**Metabolites identified in human blood plasma from healthy adults and people with COPD (negative ion mode)**

Fasting blood plasma was collected from adults aged 40 to 80 in rural southern China, some healthy and some with chronic obstructive pulmonary disease (COPD), a progressive inflammatory lung disease. The plasma was extracted with methanol and acetonitrile and profiled by reverse-phase liquid chromatography and ion-mobility time-of-flight mass spectrometry in negative ion mode. Compounds were annotated by matching fragmentation spectra against public metabolite and lipid databases. The list pools identifications across all participants and gives no amounts.

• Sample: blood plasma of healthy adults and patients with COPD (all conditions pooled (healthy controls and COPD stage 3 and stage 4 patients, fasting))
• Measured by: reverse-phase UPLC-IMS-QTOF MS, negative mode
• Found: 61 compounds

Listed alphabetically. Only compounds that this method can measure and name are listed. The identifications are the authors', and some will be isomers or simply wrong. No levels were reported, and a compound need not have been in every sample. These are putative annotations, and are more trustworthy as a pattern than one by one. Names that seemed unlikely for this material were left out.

• 12,13-DiHOME
• 5-Acetylamino-6-formylamino-3-methyluracil
• Adrenic acid
• alpha-Tocopherol
• Androsterone glucuronide
• Androsterone sulfate
• Chenodeoxycholic acid
• Chenodeoxycholic acid 3-sulfate
• Cholesterol sulfate
• Cholic acid
• Cortisol
• Dehydroepiandrosterone
• Deoxycholic acid
• Erythronic acid
• Etiocholanolone glucuronide
• FA 20:3
• FA 24:1
• Glyceric acid
• Glycochenodeoxycholic acid
• Glycocholic acid
• Homovanillic acid sulfate
• Linoleic acid
• Lithocholic acid 3-sulfate
• LPC 16:0
• LPC 18:0
• LPC 18:1
• LPC 18:2
• LPC 20:1
• LPC 20:4
• LPC 20:5
• LPC 22:4
• LPC 22:5
• LPC 22:6
• LPC O-16:0
• LPE 16:0
• LPE 16:1
• LPE 18:1
• LPE 20:4
• LPE 22:6
• LPE P-16:0
• LPE P-18:0
• LPI 18:0
• LPI 18:2
• LPI 20:4
• N2,N2-Dimethylguanosine
• p-Cresol sulfate
• PC 15:0_18:1
• PC 16:0_20:4
• PC 16:0_22:5
• PC 16:1_18:1
• PC 18:1_18:1
• PE P-18:0/18:2
• Phe-Glu
• Pregnenolone sulfate
• Quinolinic acid
• SM 16:1;O2/16:0
• Taurochenodeoxycholic acid
• Taurocholic acid
• Taurodeoxycholic acid
• Threonic acid
• Ursodeoxycholic acid

Lysophospholipids make up much of the list, including lysophosphatidylcholines, lysophosphatidylethanolamines (some of them plasmalogen-type) and lysophosphatidylinositols. Many bile acids are also present, both free and conjugated to glycine or taurine, along with sulfated and glucuronidated steroids such as androsterone sulfate, pregnenolone sulfate and androsterone glucuronide. Gut microbial products (p-cresol sulfate) and a caffeine breakdown product (5-acetylamino-6-formylamino-3-methyluracil) point to diet and the gut flora as sources of some plasma metabolites.